# Sebacic acid

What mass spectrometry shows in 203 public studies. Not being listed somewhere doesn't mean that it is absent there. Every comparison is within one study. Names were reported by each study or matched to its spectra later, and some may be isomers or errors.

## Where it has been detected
• blood plasma (Homo sapiens); 27 studies
• blood serum (Mus musculus); 24 studies
• feces (Mus musculus); 23 studies
• blood serum (Homo sapiens); 22 studies
• feces (Homo sapiens); 19 studies
• urine (Homo sapiens); 9 studies
• cecal contents (Mus musculus); 7 studies
• liver (Mus musculus); 7 studies
• colon contents (Mus musculus); 5 studies
• blood serum (Rattus norvegicus); 4 studies
• blood plasma (Mus musculus); 3 studies
• cecal contents (Rattus norvegicus); 3 studies
• feces (Bos taurus); 2 studies
• head (Drosophila melanogaster); 2 studies
• saliva (Homo sapiens); 2 studies
• brain (Mus musculus); 2 studies
• blood serum (Ovis aries); 2 studies
• feces (Rattus norvegicus); 2 studies
• blood plasma (Rattus norvegicus); 2 studies
• blood serum (Sus scrofa); 2 studies
• leaf (Arabidopsis thaliana); 1 study
• leaf (Arabidopsis thaliana with Pseudomonas syringae); 1 study
• jejunum (Bos grunniens); 1 study
• jejunum (Bos grunniens with Escherichia coli); 1 study
• jejunum (Bos grunniens with Escherichia coli with Pediococcus pentosaceus); 1 study
• blood plasma (Bos taurus); 1 study
• blood serum (Bos taurus); 1 study
• rumen fluid (Bos taurus); 1 study
• blood serum (Canis lupus familiaris); 1 study
• blood plasma (Canis lupus familiaris); 1 study
• rectal contents (Capra hircus); 1 study
• blood serum (Capra hircus); 1 study
• whole body (Drosophila melanogaster); 1 study
• blood plasma (Equus caballus); 1 study
• blood serum (Felis catus); 1 study
• feces (Felis catus); 1 study
• cecal contents (Gallus gallus); 1 study
• HCCLM3 cells (Homo sapiens); 1 study
• carotid atherosclerotic plaque (Homo sapiens); 1 study
• colostrum (Homo sapiens); 1 study
• thrombus (Homo sapiens); 1 study
• bronchial epithelial lining fluid (Homo sapiens); 1 study
• nasal lavage fluid (Homo sapiens); 1 study
• sputum (Homo sapiens); 1 study
• skin (Homo sapiens); 1 study
• patient-derived xenograft tumor (Homo sapiens with Mus musculus); 1 study
• breast tumor (Homo sapiens); 1 study
• meconium (Homo sapiens); 1 study
• pancreatic islets (Homo sapiens); 1 study
• glioblastoma xenograft (Homo sapiens with Mus musculus); 1 study
• pancreas (Homo sapiens); 1 study
• colon (Macaca fascicularis); 1 study
• feces (Manis javanica with Manis pentadactyla); 1 study
• blood serum (Moschus berezovskii); 1 study
• hepatocellular carcinoma (Mus musculus); 1 study
• feces (Mus musculus with Rhizopus microsporus); 1 study
• colon (Mus musculus); 1 study
• lung (Mus musculus); 1 study
• gut contents (Mus musculus); 1 study
• skeletal muscle (Mus musculus); 1 study
• placenta (Mus musculus); 1 study
• fetal serum (Mus musculus); 1 study
• striatum (Mus musculus); 1 study
• blood serum (Mus musculus with Babesia microti); 1 study
• heart (Mus musculus); 1 study
• articular cartilage (Mus musculus); 1 study
• quadriceps muscle (Mus musculus); 1 study
• blood plasma (Oryctolagus cuniculus); 1 study
• grain (Oryza sativa); 1 study
• esophagus (Rattus norvegicus); 1 study
• liver (Rattus norvegicus); 1 study
• blood plasma (Sus scrofa); 1 study
• cecal content (Sus scrofa); 1 study
• feces (Trachemys scripta elegans); 1 study
• leaf (Vitis vinifera); 1 study
• supragingival dental plaque (microbial community with Homo sapiens); 1 study

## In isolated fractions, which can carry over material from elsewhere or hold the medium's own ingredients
• duodenum, mucus (Camelus bactrianus); 1 study
• jejunum, mucus (Camelus bactrianus); 1 study
• ileum, mucus (Camelus bactrianus); 1 study
• urine, extracellular vesicles (Homo sapiens); 1 study

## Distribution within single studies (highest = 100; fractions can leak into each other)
• Camelus bactrianus: duodenum mucus 100, ileum mucus 10, jejunum mucus 8

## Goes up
• serum of Sprague-Dawley rats | podophyllotoxin (20 mg/kg/day) vs control | 3.1x (n=7)
• blood serum of adult male C57BL/6J mice | high-fat diet vs standard diet, wild type | 3.9x (n=4)
• blood serum of adult male C57BL/6J mice | high-fat diet vs standard diet, NQO1 transgenic | 2.9x (n=5)
• cecal contents of male mice with DSS-induced colitis | gliadin gavage vs vehicle, both with DSS colitis | 5.2x (n=6)
• cecal content of 7-week-old female C57BL/6 mice | Charles River (hyperparasitemia-susceptible) vs Jackson (resistant) vendor mice | 1.8x (n=6)
• cecal content of 7-week-old female C57BL/6 mice | Envigo (hyperparasitemia-susceptible) vs Jackson (resistant) vendor mice | 2.1x (n=6)
• mature unmilled grains of Asian rice (Oryza sativa) varieties | black rice varieties vs brown rice varieties | 2.6x (n=4)
• mature unmilled grains of Asian rice (Oryza sativa) varieties | black rice varieties vs red rice varieties | 2.5x (n=24)
• leaves of field-grown Vitis vinifera 'Malvasia Fina' vines | esca scorched leaves vs healthy vines | 2.1x (n=6)
• leaves of field-grown Vitis vinifera 'Malvasia Fina' vines | esca scorched vs chlorotic leaves | 2.1x (n=6)

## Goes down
• blood plasma of male BALB/c mice with experimental autoimmune myocarditis | day 21 vs day 10 of experimental autoimmune myocarditis, vehicle-treated | 6.3x (n=6)
• blood serum of 24-week-old FVB mice | high-fat diet vs control diet, both Hi-MYC | 1.5x (n=6)
• cecal contents of male C57BL/6J mice | high-fat diet vs normal chow, both under normal light/dark cycle | 4.4x (n=6)
• feces of mice | high-fat diet vs control diet | 7.6x (n=3)
• feces of pet cats | alimentary small cell lymphoma vs healthy | 2.5x (n=11)
• colon feces of adult male C57BL/6J mice | subarachnoid hemorrhage vs sham (24 h) | 2.8x (n=7)
• feces of female C57BL/6J mice | antibiotic treatment vs untreated | 20x (n=8)

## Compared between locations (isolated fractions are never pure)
• Camelus bactrianus mucus | ileal vs duodenal Peyer's patches | 8.2x lower (n=6)
• Rattus norvegicus | striatum vs cortex, saline controls | 1.5x lower (n=5)